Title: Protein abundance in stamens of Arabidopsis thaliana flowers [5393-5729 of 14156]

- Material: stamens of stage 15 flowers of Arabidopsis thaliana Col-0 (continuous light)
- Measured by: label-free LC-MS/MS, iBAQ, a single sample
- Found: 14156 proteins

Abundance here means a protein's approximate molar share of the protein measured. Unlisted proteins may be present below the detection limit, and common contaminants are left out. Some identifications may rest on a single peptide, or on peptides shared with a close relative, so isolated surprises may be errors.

Gene	Protein name	Abundance (ppm)
At5g52970	Thylakoid lumenal 15.0 kDa protein 2, chloroplastic	14
At1g74530	At1g74530	14
PLP3B	Thioredoxin domain-containing protein PLP3B	14
BLI	Protein BLISTER	14
REP	Rab escort protein 1	14
At1g05835	Uncharacterized protein At1g05835	14
EMB2769		14
ENDO5	Endonuclease 5	14
KIN13A	Kinesin-like protein KIN-13A	13
MHX	Magnesium/proton exchanger	13
THIM	Hydroxyethylthiazole kinase	13
TOPP3	Serine/threonine-protein phosphatase PP1 isozyme 3	13
At1g59520	(thale cress) hypothetical protein	13
At5g60680	Senescence regulator	13
At5g18500	Probable receptor-like protein kinase At5g18500	13
At3g29070	Transmembrane emp24 domain-containing protein p24delta11	13
CEL1	Endoglucanase 8	13
At2g03270	DNA helicase	13
GSTL2	Glutathione S-transferase L2, chloroplastic	13
At5g20970	HSP20-like chaperones superfamily protein	13
At4g21570	Organic solute transporter ostalpha protein (DUF300)	13
At5g11580	Regulator of chromosome condensation (RCC1) family protein	13
SCRL3	Putative defensin-like protein 228	13
At3g23540	Serine aminopeptidase S33 domain-containing protein	13
At1g53040	tRNA (Met) cytidine acetyltransferase, putative (DUF616)	13
TIN1	Protein TUNICAMYCIN INDUCED 1	13
At3g44150	Expp1 protein	13
At2g30105	LRR repeats and ubiquitin-like domain-containing protein At2g30105	13
ML5	Protein MEI2-like 5	13
UKL1	Uridine/cytidine kinase UKL1, chloroplastic	13
RPS5B	Small ribosomal subunit protein uS7y	13
At3g16175	Acyl-coenzyme A thioesterase 13	13
CLASP	CLIP-associated protein	13
At4g16580	Probable protein phosphatase 2C 55	13
At3g25400	dCTP pyrophosphatase 1	13
FC2	Ferrochelatase-2, chloroplastic	13
PME45	Putative pectinesterase/pectinesterase inhibitor 45	13
JMJ21	Lysine-specific demethylase JMJ21	13
At5g28288	Putative defensin-like protein 101	13
At5g42720	Beta-1,3-glucanase-like protein	13
NSRA	Nuclear speckle RNA-binding protein A	13
At4g16510	YbaK/aminoacyl-tRNA synthetase-associated domain-containing protein	13
At3g57790	Pectin lyase-like superfamily protein	13
At2g30695	peptidylprolyl isomerase	13
CEP2	KDEL-tailed cysteine endopeptidase CEP2	13
At5g66290	BLOC-1-related complex subunit 5	13
FZL	Probable transmembrane GTPase FZO-like, chloroplastic	13
At1g77550	At1g77550	13
RPL17	Large ribosomal subunit protein bL17c	13
AT3G23700		13
At4g28400	Probable protein phosphatase 2C 58	13
At4g33625	At4g33625	13
ZW10	Centromere/kinetochore protein zw10 homolog	13
LRR-RLK	Probable leucine-rich repeat receptor-like serine/threonine-protein kinase At3g14840	13
TOP1A	DNA topoisomerase 1 alpha	13
At3g07030	Alba DNA/RNA-binding protein	13
At1g64390	Endoglucanase 6	13
TRM112B	Multifunctional methyltransferase subunit TRM112 homolog B	13
CTPA2	Carboxyl-terminal-processing peptidase 2, chloroplastic	13
At1g18610	Galactose oxidase/kelch repeat superfamily protein	13
At3g18240	Small ribosomal subunit protein mS35 mitochondrial conserved domain-containing protein	13
FY	Flowering time control protein FY	13
IRT1	Fe(2+) transport protein 1	13
ABCB20	ABC transporter B family member 20	13
At4g08240	At4g08240	13
GTE4	Transcription factor GTE4	13
PRS1	Ribose-phosphate pyrophosphokinase 1, chloroplastic	13
DDL	FHA domain-containing protein DDL	13
RGLG1	E3 ubiquitin-protein ligase RGLG1	13
CPK8	Calcium-dependent protein kinase 8	13
AAAS	Aladin	13
THO3	THO complex subunit 3	13
PAP27	Probable inactive purple acid phosphatase 27	13
At2g24280	Alpha/beta-Hydrolases superfamily protein	13
PMP22	Peroxisomal membrane protein PMP22	13
rpl20	Large ribosomal subunit protein bL20c	13
AT1G67580		13
SYP81	Syntaxin-81	13
RABA4D	Ras-related protein RABA4d	13
At5g48440	FAD-dependent oxidoreductase domain-containing protein 1	13
At1g67600	Acid phosphatase/vanadium-dependent haloperoxidase-related protein	13
At1g58270	Expressed protein	13
ARL8C	ADP-ribosylation factor-like protein 8c	13
At1g16960	DC-UbP/UBTD2 N-terminal domain-containing protein	13
AXY4L	xyloglucan O-acetyltransferase 2	13
At4g08290	WAT1-related protein At4g08290	13
GPT		13
At5g05570	V-SNARE coiled-coil homology domain-containing protein	13
At5g49930	Uncharacterized protein At5g49930	13
PAO3	Polyamine oxidase 3	13
At1g06960	U2 small nuclear ribonucleoprotein B'' 2	13
DDB1B	DNA damage-binding protein 1b	13
AT1G48550		13
SRT2	NAD-dependent protein deacylase SRT2	13
ELC	Protein ELC	13
PEP	RNA-binding KH domain-containing protein PEPPER	13
KIN13B	Kinesin-like protein KIN-13B	13
At3g08840	D-alanine-D-alanine ligase family	13
CRRSP40	Putative cysteine-rich repeat secretory protein 40	13
ARO1		13
At4g11270	Uncharacterized protein At4g11270	13
At5g54830	Cytochrome b561, DM13 and DOMON domain-containing protein At5g54830	13
At2g24310	TPRXL	13
At4g36210	Transmembrane/coiled-coil protein (DUF726)	13
At3g22980	Elongation factor-like 1	13
PAP8	Probable plastid-lipid-associated protein 8, chloroplastic	13
At3g01930	Major facilitator superfamily protein	13
At1g16705	P300/CBP acetyltransferase-related protein-like protein	13
At2g19490	DNA repair protein recA homolog 3, mitochondrial	13
At1g48210	Protein kinase superfamily protein	13
CID11	Polyadenylate-binding protein-interacting protein 11	13
At5g50380	Exocyst subunit Exo70 family protein	13
ROPGEF12	Rop guanine nucleotide exchange factor 12	13
At5g06110	Cell division related protein-like	13
RRP41L	Exosome complex component RRP41-like	13
SCAMP4	Secretory carrier-associated membrane protein 4	13
CXE13	Probable carboxylesterase 13	13
TMK3	Receptor-like kinase TMK3	13
KPHMT2	3-methyl-2-oxobutanoate hydroxymethyltransferase 2, mitochondrial	13
At2g21960	Expressed protein	13
SPHK1	Sphingosine kinase 1	13
HPTG1	Hydroxyproline O-galactosyltransferase HPGT1	13
STN7	Serine/threonine-protein kinase STN7, chloroplastic	13
REC1	Protein REDUCED CHLOROPLAST COVERAGE 1	13
FIS1B	Mitochondrial fission 1 protein B	13
CDS5	Phosphatidate cytidylyltransferase 5, chloroplastic	13
TL20.3	Thylakoid lumenal protein TL20.3, chloroplastic	13
SNX2B	Sorting nexin 2B	13
At4g08310	AT4G08310 protein	13
CUTA	Protein CutA, chloroplastic	13
DET2	Steroid 5-alpha-reductase DET2	13
At5g45020	AT5g45020/K21C13_21	13
VIII-1	Myosin-1	13
AAK6	Adenylate kinase isoenzyme 6 homolog	13
At1g33600	Leucine-rich repeat (LRR) family protein	13
GGT1	Glutathione hydrolase 1	13
At1g53430	Probable LRR receptor-like serine/threonine-protein kinase At1g53430	13
At5g44860	(thale cress) hypothetical protein	13
CPK10	Calcium-dependent protein kinase 10	13
RABA5C	Ras-related protein RABA5c	13
At5g41770	Crooked neck protein, putative / cell cycle protein	13
At1g08220	AT1G08220-like protein	13
RH35	DEAD-box ATP-dependent RNA helicase 35	13
At3g09580	(thale cress) hypothetical protein	13
At5g58410	E3 ubiquitin-protein ligase listerin	13
BASS6	Probable sodium/metabolite cotransporter BASS6, chloroplastic	13
At3g59980	(thale cress) hypothetical protein	13
HMGB1	High mobility group B protein 1	13
At1g54620	Pectinesterase inhibitor domain-containing protein	13
AT1G23640		13
PRP40A	Pre-mRNA-processing protein 40A	13
YLS8	Thioredoxin-like protein YLS8	13
CESA3	Cellulose synthase A catalytic subunit 3 [UDP-forming]	13
RPS10	Small ribosomal subunit protein uS10m	13
At5g38840	FHA domain-containing protein	13
CB5LP	Cytochrome B5-like protein	13
At2g45330	2'-phosphotransferase	13
OTU11	OVARIAN TUMOR DOMAIN-containing deubiquitinating enzyme 11	13
CALS2	Callose synthase 2	13
UGT79B6	UDP-glycosyltransferase 79B6	13
CPK20	Calcium-dependent protein kinase 20	13
At1g56145	non-specific serine/threonine protein kinase	13
CSLD1	Cellulose synthase-like protein D1	13
PHT1-6	Probable inorganic phosphate transporter 1-6	13
At2g31130	Uncharacterized protein	13
RFC4	Replication factor C subunit 4	13
STA1	Protein STABILIZED1	13
DTX27	Protein DETOXIFICATION 27	13
KIN14A	Kinesin-like protein KIN-14A	13
At4g09040	Uncharacterized protein AT4g09040	13
FDC2	Ferredoxin C 2, chloroplastic	13
IQD32	Protein IQ-DOMAIN 32	13
PP2A2	Serine/threonine-protein phosphatase PP2A-2 catalytic subunit	13
SUN3	SUN domain-containing protein 3	13
At4g38890	tRNA-dihydrouridine(47) synthase [NAD(P)(+)]-like	13
RP1	Pyruvate, phosphate dikinase regulatory protein 1, chloroplastic	13
SBT1.5	Subtilisin-like protease SBT1.5	13
At1g25420	Uncharacterized protein At1g25420	13
At1g75290	NAD(P)-binding Rossmann-fold superfamily protein	13
PDE338	Protein PIGMENT DEFECTIVE 338, chloroplastic	13
TTM2	Inorganic pyrophosphatase TTM2	13
At4g01870	TolB protein-like protein	13
SYCO	Cysteine--tRNA ligase, chloroplastic/mitochondrial	13
At1g16290	Transglycosylase	13
CYS3	Cysteine proteinase inhibitor 3	13
At2g20330	At2g20330/F11A3.12	13
SAE2	SUMO-activating enzyme subunit 2	13
LFR	Armadillo repeat-containing protein LFR	13
ELP1	Elongator complex protein 1	13
IP5P12	Type I inositol polyphosphate 5-phosphatase 12	12
At1g07830	Large ribosomal subunit protein uL29m	12
DIR14	Dirigent protein 14	12
EXO	Protein EXORDIUM	12
At4g17540	Uncharacterized protein	12
EXO84A	Exocyst complex component EXO84A	12
UGT71D1	UDP-glycosyltransferase 71D1	12
D6PKL1	Serine/threonine-protein kinase D6PKL1	12
MPK9	Mitogen-activated protein kinase 9	12
At3g02650	Small ribosomal subunit protein mS80 (rPPR6)	12
UGT71B7	UDP-glycosyltransferase 71B7	12
At3g22860	Eukaryotic translation initiation factor 3 subunit C	12
At3g28760	3-dehydroquinate synthase	12
At3g20680	(thale cress) hypothetical protein	12
At1g29030	Apoptosis inhibitory protein 5 (API5)	12
At1g74640	Alpha/beta-Hydrolases superfamily protein	12
BZIP16	bZIP transcription factor 16	12
SCL5	Scarecrow-like protein 5	12
At1g78200	Probable protein phosphatase 2C 17	12
HPR3	Glyoxylate/hydroxypyruvate reductase HPR3	12
FPGS2	Folylpolyglutamate synthase	12
NUDT20	Nudix hydrolase 20, chloroplastic	12
SYP125	Syntaxin-125	12
At1g48110	Uncharacterized protein At1g48110	12
SCAMP3	Secretory carrier-associated membrane protein 3	12
At5g23340	(thale cress) hypothetical protein	12
At3g01380	GPI ethanolamine phosphate transferase 1	12
At1g80170	Probable polygalacturonase At1g80170	12
FTSHI5	Probable inactive ATP-dependent zinc metalloprotease FTSHI 5, chloroplastic	12
At1g15200	Pinin/SDK/MemA protein domain-containing protein	12
At3g24315	Sec20 C-terminal domain-containing protein	12
At1g17030	Uncharacterized protein At1g17030/F20D23_27	12
RIC3	CRIB domain-containing protein RIC3	12
At4g11800	Uncharacterized protein AT4g11800	12
CPK32	Calcium-dependent protein kinase 32	12
ATG6	Beclin-1-like protein	12
At5g16870	peptidyl-tRNA hydrolase	12
BRR2C	DExH-box ATP-dependent RNA helicase DExH14	12
ILL6	IAA-amino acid hydrolase ILR1-like 6	12
CAR1	Protein C2-DOMAIN ABA-RELATED 1	12
HSCB	Iron-sulfur cluster co-chaperone protein HscB homolog	12
DXO1	NAD-capped RNA hydrolase DXO1	12
TIM22-4	Mitochondrial import inner membrane translocase subunit TIM22-4	12
At5g19630	Alpha/beta-Hydrolases superfamily protein	12
At3g13845	(thale cress) hypothetical protein	12
VTI12	Vesicle transport v-SNARE 12	12
CKX2	Cytokinin dehydrogenase 2	12
RABA1D	Ras-related protein RABA1d	12
DTX44	Protein DETOXIFICATION 44, chloroplastic	12
At5g51010	Rubredoxin-like superfamily protein	12
At4g31860	Probable protein phosphatase 2C 60	12
At1g70190	F20P5.9 protein	12
AT4G30720		12
sks10		12
SWI3C	SWI/SNF complex subunit SWI3C	12
TOR	Serine/threonine-protein kinase TOR	12
At4g08960	Serine/threonine-protein phosphatase 2A activator	12
At5g66810	CTLH domain-containing protein	12
At3g47940	(thale cress) hypothetical protein	12
emb2742		12
At1g79390	(thale cress) hypothetical protein	12
TOM9-2	Mitochondrial import receptor subunit TOM9-2	12
At5g11500	NFACT RNA-binding domain-containing protein	12
SUS6	Sucrose synthase 6	12
At5g02720	Valine-tRNA ligase	12
CIPK9	CBL-interacting serine/threonine-protein kinase 9	12
At1g35420	Carboxymethylenebutenolidase homolog	12
At1g33780	Electron transporter, putative (DUF179)	12
PLT5	Polyol transporter 5	12
At2g44760	Dihydroorotate dehydrogenase (DUF3598)	12
SCPL46	Serine carboxypeptidase-like 46	12
At5g09880	Splicing factor-like protein	12
At4g36680	Small ribosomal subunit protein mL103 (rPPR7)	12
At1g47820	(thale cress) hypothetical protein	12
AZG1	Adenine/guanine permease AZG1	12
At1g55840	At1g55840/F14J16_2	12
UBP2	Ubiquitin carboxyl-terminal hydrolase 2	12
At3g23270	Regulator of chromosome condensation (RCC1) family with FYVE zinc finger domain-containing protein	12
At2g37240	Thioredoxin-like protein AAED1, chloroplastic	12
FTSH12	ATP-dependent zinc metalloprotease FTSH 12, chloroplastic	12
At1g51915	Cryptdin protein-like protein	12
At4g22360	SWIB complex BAF60b domain-containing protein	12
At2g23370	Cyclin delta-3	12
At4g34412	At4g34412	12
At5g16210	AT5g16210/T21H19_130	12
At1g60770	Large ribosomal subunit protein mL101 (rPPR4)	12
At1g10380	non-specific serine/threonine protein kinase	12
At1g72175	E3 ubiquitin-protein ligase RNF170-like protein (DUF 1232)	12
At2g25830	Probable transcriptional regulatory protein At2g25830	12
At5g15680	(thale cress) hypothetical protein	12
At3g06040	Ribosomal protein L12/ ATP-dependent Clp protease adaptor protein ClpS family protein	12
4CLL9	4-coumarate--CoA ligase-like 9	12
At5g55140	Large ribosomal subunit protein uL30m	12
PBL3	Probable serine/threonine-protein kinase PBL3	12
Mge1	GrpE protein homolog 1, mitochondrial	12
DWA2	WD repeat-containing protein DWA2	12
PP2C64	Probable protein phosphatase 2C 64	12
EMB2761	Threonine--tRNA ligase, chloroplastic/mitochondrial 2	12
At3g26560	Probable pre-mRNA-splicing factor ATP-dependent RNA helicase DEAH5	12
At2g34310	Uncharacterized protein	12
CSLG3	Cellulose synthase-like protein G3	12
At3g21215	RRM domain-containing protein	12
TOM1	Tobamovirus multiplication protein 1	12
BIG4	Brefeldin A-inhibited guanine nucleotide-exchange protein 4	12
STKL1	Transcription factor STKL1	12
At4g23420	NAD(P)-binding Rossmann-fold superfamily protein	12
APUM2	Pumilio homolog 2	12
HISN5A	Imidazoleglycerol-phosphate dehydratase 1, chloroplastic	12
CGF1	Chloroplast protein FOR GROWTH AND FERTILITY 1	12
KAPP	Protein phosphatase 2C 70	12
AT3G49800		12
CLPX1	CLP protease regulatory subunit CLPX1, mitochondrial	12
At5g52420	DUF7733 domain-containing protein	12
TPS9	Probable alpha,alpha-trehalose-phosphate synthase [UDP-forming] 9	12
APK4	Adenylyl-sulfate kinase 4, chloroplastic	12
JOX3	Jasmonate-induced oxygenase 3	12
MYOB6	Probable myosin-binding protein 6	12
emb1129		12
At2g26680	Expressed protein	12
At3g61480	Quinoprotein amine dehydrogenase, beta chain-like RIC1-like guanyl-nucleotide exchange factor	12
At2g47060	Probable receptor-like protein kinase At2g47060	12
At3g16230	AT3G16230 protein	12
RH42	DEAD-box ATP-dependent RNA helicase 42	12
DELTA-ADR	AP-3 complex subunit delta	12
SFH3	Phosphatidylinositol/phosphatidylcholine transfer protein SFH3	12
SKIP	SNW/SKI-interacting protein	12
CHX14	Cation/H(+) antiporter 14	12
ARD4	Acireductone dioxygenase 4	12
At2g36360	AT2G36360 protein	12
At5g65205	AT5g10050/T31P16_40	12
AAC3	ADP,ATP carrier protein 3, mitochondrial	12
HMGA	HMG-Y-related protein A	12
At5g25950	AslB, putative (DUF239)	12
At1g11480	Eukaryotic translation initiation factor-like protein	12
RPS7	Small ribosomal subunit protein uS7m	12
At2g02780	Probable LRR receptor-like serine/threonine-protein kinase At2g02780	12
MBS2	Protein METHYLENE BLUE SENSITIVITY 2	12
EXL1	Protein EXORDIUM-like 1	12
AT5G64910		12
At1g20770	Vacuolar ATPase assembly protein VMA22	12
At3g28670	At3g28670	12
At4g32960	BRISC and BRCA1-A complex member 1	12
WRKY1	WRKY transcription factor 1	12
TFIIS	Transcription elongation factor TFIIS	12
At2g31432	Plant invertase/pectin methylesterase inhibitor superfamily protein	12
STN8	Serine/threonine-protein kinase STN8, chloroplastic	12
At3g42950	Polygalacturonase	12
GPAT9	Glycerol-3-phosphate acyltransferase 9	12